== Rumen metabolites in Small Tail Han lambs fed Zanthoxylum bungeanum essential oil at 15 mL/kg versus a basal diet ==

This comparison uses rumen contents from male Small Tail Han lambs. They were fed for 52 days, starting at about three months of age, on a basal diet alone or supplemented with the highest tested dose, 15 mL/kg, of Zanthoxylum bungeanum essential oil. Metabolites were measured by hydrophilic-interaction LC-MS. Sichuan pepper oil is being evaluated as a plant-derived alternative to antibiotic growth promoters in ruminants.

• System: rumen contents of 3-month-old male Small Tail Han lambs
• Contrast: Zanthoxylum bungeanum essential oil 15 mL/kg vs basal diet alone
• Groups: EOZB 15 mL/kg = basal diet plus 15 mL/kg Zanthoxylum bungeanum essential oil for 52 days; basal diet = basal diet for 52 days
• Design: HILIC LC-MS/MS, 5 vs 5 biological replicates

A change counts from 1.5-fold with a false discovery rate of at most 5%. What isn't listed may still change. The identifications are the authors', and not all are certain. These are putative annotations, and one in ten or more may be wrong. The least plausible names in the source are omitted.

Of 159 compounds compared, 1 was higher and none lower in “EOZB 15 mL/kg” than in “basal diet”.

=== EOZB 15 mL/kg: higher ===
• Hydroxy-alpha-sanshool | 170-fold, 5/5 agree

Hydroxy-alpha-sanshool, the alkylamide responsible for Sichuan pepper's tingling sensation, reached significance. Its fold increase is the largest of the three doses tested, which fits its origin in the feed additive. It should be read as an exposure marker for the oil, not as evidence of a shift in rumen metabolism.